# Sumiki's acid

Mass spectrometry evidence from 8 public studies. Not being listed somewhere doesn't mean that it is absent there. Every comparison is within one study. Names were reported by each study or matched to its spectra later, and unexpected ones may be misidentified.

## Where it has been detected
• urine (Homo sapiens) — 3 studies
• blood plasma (Homo sapiens) — 3 studies
• blood serum (Homo sapiens) — 2 studies